## Metabolite differences between flowers and leaves of Oldenlandia corymbosa

Oldenlandia corymbosa is a Rubiaceae herb closely related to the medicinal plant O. diffusa. Flowers and leaves were harvested from nursery-grown plants during flowering. The tissues were freeze-dried, extracted in 70% methanol and analysed by widely targeted LC-MS/MS in negative ion mode, with flowers compared against leaves.

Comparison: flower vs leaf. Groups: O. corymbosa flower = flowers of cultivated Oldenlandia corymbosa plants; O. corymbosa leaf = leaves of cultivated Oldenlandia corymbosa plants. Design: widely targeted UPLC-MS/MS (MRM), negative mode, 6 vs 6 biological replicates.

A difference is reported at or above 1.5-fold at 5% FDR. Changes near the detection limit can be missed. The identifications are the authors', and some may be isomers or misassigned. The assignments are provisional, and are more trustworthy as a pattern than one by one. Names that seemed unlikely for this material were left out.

Of 39 compounds tested, 14 were higher and 16 lower in “O. corymbosa flower” than in “O. corymbosa leaf”.

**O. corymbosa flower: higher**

| Name | Fold | Same direction in | q |
| --- | --- | --- | --- |
| Rutin | 59-fold | 6/6 | 1e-14 |
| Isoquercitrin | 11-fold | 6/6 | 3e-17 |
| Ferulic acid (tentative) | 9.5-fold | 6/6 | 7e-10 |
| Kaempferol 3-sophoroside | 6.4-fold | 6/6 | 4e-14 |
| Phosphoethanolamine | 4.9-fold | 6/6 | 1e-14 |
| 1-O-p-Coumaroyl-beta-D-glucose | 4.2-fold | 6/6 | 1e-12 |
| Coumaroylquinic acid | 2.8-fold | 6/6 | 4e-13 |
| 1-Caffeoyl-beta-D-glucose (tentative) | 2.8-fold | 6/6 | 0.0009 |
| Asperulosidic acid | 2.2-fold | 6/6 | 3e-11 |
| Caffeic acid | 1.9-fold | 6/6 | 9e-08 |
| 10-O-p-Coumaroylgeniposidic acid | 1.7-fold | 6/6 | 0.003 |
| 5-p-Coumaroylquinic acid | 1.7-fold | 6/6 | 9e-09 |
| 4-Hydroxybenzoic acid glucoside | 1.7-fold | 6/6 | 4e-05 |
| Loganic acid | 1.6-fold | 6/6 | 4e-08 |

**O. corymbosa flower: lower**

| Molecule | Fold | Same direction in | q |
| --- | --- | --- | --- |
| 2-Hydroxy-3-methylanthraquinone | 76-fold | 6/6 | 5e-12 |
| Deacetylasperuloside | 67-fold | 6/6 | 3e-17 |
| 2-Hydroxy-3-hydroxymethylanthraquinone | 28-fold | 6/6 | 2e-14 |
| Rubiadin | 12-fold | 6/6 | 4e-12 |
| Alizarin (tentative) | 5.7-fold | 6/6 | 1e-10 |
| Vanillic acid | 4.1-fold | 6/6 | 4e-10 |
| Lucidin | 3.9-fold | 6/6 | 2e-13 |
| Isochlorogenic acid B | 3.8-fold | 6/6 | 9e-14 |
| Sinapic acid | 2.7-fold | 6/6 | 3e-08 |
| Deacetylasperulosidic acid methyl ester | 2.2-fold | 6/6 | 1e-12 |
| Syringic acid | 2.1-fold | 6/6 | 0.0004 |
| Ursolic acid (tentative) | 2.1-fold | 5/6 | 0.0003 |
| Phenylacetic acid | 2-fold | 6/6 | 1e-09 |
| 6-O-p-Coumaroylscandoside methyl ester | 1.9-fold | 6/6 | 3e-06 |
| Monotropein | 1.9-fold | 6/6 | 0.0001 |
| Geniposidic acid | 1.8-fold | 6/6 | 1e-07 |

Flowers carry more flavonol glycosides, with rutin about 59-fold higher, isoquercitrin 11-fold higher and kaempferol 3-sophoroside 6-fold higher. Leaves contain much more 2-hydroxy-3-methylanthraquinone, 2-hydroxy-3-hydroxymethylanthraquinone and the iridoid deacetylasperuloside.